Metabolites in control mouse hepatocellular carcinoma tumours, positive-ion reverse-phase LC-MS

Untargeted positive-ion reverse-phase LC-MS was used to profile liver tumours from the control group of a mouse hepatocellular carcinoma study. The study examines SLC1A5, a plasma-membrane transporter that imports glutamine. SLC1A5-dependent glutamine use is reported to maintain redox balance, so glutathione and related thiols are of interest.

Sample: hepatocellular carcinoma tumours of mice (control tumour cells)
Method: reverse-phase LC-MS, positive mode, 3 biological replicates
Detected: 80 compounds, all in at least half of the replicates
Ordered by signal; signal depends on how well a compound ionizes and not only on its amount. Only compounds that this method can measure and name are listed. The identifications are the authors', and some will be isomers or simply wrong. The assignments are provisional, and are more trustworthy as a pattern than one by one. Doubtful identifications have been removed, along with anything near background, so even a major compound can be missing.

1. Creatine
2. Guanine
3. Glutathione
4. LPC 18:0
5. Hypoxanthine
6. LPC 18:1
7. PC 16:0_18:1
8. LPC 20:4
9. Glutamic acid
10. PC 18:0_20:4
11. Sphingosine
12. Sphinganine
13. Tryptophan
14. Uracil
15. Lysine
16. CAR 2:0
17. PE 18:1_18:1
18. Pantothenic acid
19. PC 16:0_18:0
20. LPC 16:1
21. PC 18:0_18:2
22. Citrulline
23. Histidine
24. LPC 22:5
25. LPC 16:0
26. Thymine
27. PC 16:1_18:1
28. PC 18:2_18:2
29. LPC 22:6
30. Glutathione disulfide
31. PE 18:0_18:1
32. PC 16:1_18:2
33. Cholesterol
34. Cer 18:1;O2/16:0
35. Serine
36. PC O-16:0/18:1
37. Xanthine
38. Nicotinamide
39. Carnitine
40. Methionine sulfoxide
41. Ornithine
42. Glycerol 3-phosphate
43. PC 18:2_20:3
44. Glucose 6-phosphate
45. LPC 18:2
46. PC 16:0_22:5
47. Cysteine
48. LPC 14:0
49. Spermidine
50. CAR 5:0
51. CAR 3:0
52. Ribose 5-phosphate
53. Dimethylarginine
54. gamma-Glu-Leu
55. S-Adenosylmethionine
56. gamma-Glu-Cys
57. Pro-Pro
58. Palmitoylethanolamide
59. CAR 4:0
60. CAR 18:0
61. CAR 12:0
62. S-Lactoylglutathione
63. Deoxycarnitine
64. Xanthosine
65. PC 18:0_22:6
66. AMP
67. CAR 4:0;OH
68. CAR 16:0
69. UMP
70. Riboflavin
71. CAR 18:1
72. GMP
73. 1-Methyladenosine
74. FA 18:2
75. Arginine
76. PC 14:0_16:0
77. gamma-Glu-Val
78. gamma-Glu-Phe
79. Cystine
80. CAR 16:1

Creatine, the purine base guanine and reduced glutathione rank highest, with lysophosphatidylcholines, hypoxanthine and phosphatidylcholines close behind. The glutathione pathway is well represented: glutathione disulfide, gamma-glutamylcysteine, S-lactoylglutathione and several gamma-glutamyl dipeptides are all detected. A series of short- and long-chain acylcarnitines points to fatty-acid transport into mitochondria, and tumour tissue may also contain blood and adjacent liver.